Metabolites in female inflorescences of diploid Cannabis sativa (hemp DMG265), negative-ion LC-MS

Female flowers were collected from clonally propagated diploid plants of the hemp variety DMG265, a CBD-type medicinal cultivar that served as the progenitor for colchicine-induced autotetraploids. Three inflorescences per plant were pooled, dried at low heat, milled and extracted in methanol. The extract was profiled by reverse-phase liquid chromatography with tandem mass spectrometry in negative-ion mode, which favours acidic compounds such as organic acids, phenolic acids and flavonoid glycosides.

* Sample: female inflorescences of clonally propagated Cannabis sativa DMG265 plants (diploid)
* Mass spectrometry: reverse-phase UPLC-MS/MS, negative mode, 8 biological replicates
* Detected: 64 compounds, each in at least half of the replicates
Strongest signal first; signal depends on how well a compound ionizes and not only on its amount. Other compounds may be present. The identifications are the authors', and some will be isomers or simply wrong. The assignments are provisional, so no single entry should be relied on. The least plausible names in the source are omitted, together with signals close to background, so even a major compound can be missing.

Rank	Metabolite
1	Citric acid
2	Malic acid
3	Gluconic acid
4	Uridine
5	9-HOTrE
6	9,10,13-TriHOME
7	3-Hydroxy-3-methylglutaric acid
8	Glucose
9	Tryptophan
10	Aconitic acid
11	Maltose
12	Luteolin 7-glucoside
13	Hyperoside
14	9-HODE
15	Aspartic acid
16	LPI 16:0
17	Luteolin 7-glucuronide
18	Dehydroascorbic acid
19	Succinic acid
20	Ferulic acid
21	Glucose 1-phosphate
22	Abscisic acid glucose ester
23	Malonic acid
24	LPC 18:2
25	Abscisic acid
26	Glu-Ala
27	Arginine
28	Phenylalanine
29	LPC 18:1
30	Riboflavin
31	Tyrosine
32	LPI 18:2
33	3-O-p-Coumaroylquinic acid
34	Allantoin
35	LPG 18:2
36	LPC 18:3
37	Inosine
38	3-O-Feruloylquinic acid
39	Glyceric acid
40	Chlorogenic acid
41	LPC 18:0
42	Caffeic acid
43	2-Oxoglutaric acid
44	Xanthosine
45	LPG 18:3
46	Raffinose
47	UMP
48	Cytidine 3'-monophosphate
49	AMP
50	LPE 18:1
51	Asn-Leu
52	Grossamide
53	Catechin
54	Digalacturonic acid
55	Orotic acid
56	Glu-Leu
57	Asn-Phe
58	LPE 18:0
59	Adenine
60	Asp-Phe
61	LPI 18:3
62	Asp-Leu
63	LPC 16:1
64	N-cis-Caffeoyltyramine

The strongest signals come from tricarboxylic acid cycle acids, with citric and malic acid well ahead of everything else. Flavone and flavonol glycosides (luteolin 7-glucoside, luteolin 7-glucuronide, hyperoside), hydroxycinnamates and their quinic acid esters, oxidized linoleic and linolenic acid derivatives, and lysophospholipids also appear. Because the flowers were dried before extraction, some labile compounds may have been altered.